== Metabolites detected in human plasma from postoperative colorectal cancer patients and healthy adults (HILIC, positive ion mode) ==

Plasma came from patients after colorectal cancer surgery, part of whom had recovered from Omicron SARS-CoV-2 infection roughly six months before sampling, and from healthy adults. Extracts were separated by hydrophilic-interaction liquid chromatography and analysed by high-resolution mass spectrometry in positive ion mode. The compounds listed are the annotations reported across all groups, with no amounts given.

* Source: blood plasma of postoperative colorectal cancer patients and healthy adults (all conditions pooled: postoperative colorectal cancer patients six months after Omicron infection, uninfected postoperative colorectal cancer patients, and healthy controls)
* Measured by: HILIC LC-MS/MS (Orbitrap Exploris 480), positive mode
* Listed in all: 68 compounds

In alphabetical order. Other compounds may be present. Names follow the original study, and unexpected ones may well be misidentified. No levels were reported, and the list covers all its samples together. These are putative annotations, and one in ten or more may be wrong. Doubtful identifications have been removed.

* 1-Methyladenosine
* 1-Methylhistidine
* 3-Methylhistidine
* Acetaminophen
* Acetaminophen sulfate
* Betaine
* Bilirubin
* Biliverdin
* CAR 16:0
* CAR 18:1
* CAR 18:2
* CAR 2:0
* CAR 8:0
* Carnitine
* Cer 18:0;O2/18:0
* Cer 18:1;O2/16:0
* Choline
* Creatine
* Cystine
* Dimethylglycine
* Epiandrosterone sulfate
* FA 18:3
* FA 20:2
* FA 22:5
* Glutamic acid
* Glutarylcarnitine
* Glycerophosphocholine
* Histidine
* Hydroxyproline
* Hypoxanthine
* Inosine
* Isobutyrylcarnitine
* Kynurenine
* Leu-Leu
* Leu-Pro
* Leucine
* LPC 14:0
* LPC 16:0
* LPC 17:0
* LPC 18:2
* LPC O-16:0
* LPC P-16:0
* LPC P-18:0
* Methionine sulfoxide
* Ornithine
* Palmitamide
* PC 14:0_16:0
* PC 16:0_18:2
* PC 16:0_22:6
* PC 18:0_18:2
* PC 18:0_20:4
* PC 18:0_22:6
* PC O-16:0/20:4
* PC P-18:0/20:4
* PC P-18:0/22:6
* Phe-Leu
* Phenylalanine
* Pipecolic acid
* Pro-Leu
* SM 18:1;O2/18:0
* SM 18:1;O2/18:1
* SM 34:1;O2
* Stachydrine
* Stearoyl ethanolamide
* Trimethylamine N-oxide
* Tryptophan
* Tyrosine
* Valine

Positive mode picks up acylcarnitines of several chain lengths, choline-containing lipids such as phosphatidylcholines, lysophosphatidylcholines and sphingomyelins, and amino acids and short peptides. Acetaminophen and its sulfate conjugate reflect medication taken by participants. Stachydrine and trimethylamine N-oxide are linked to diet and gut microbes.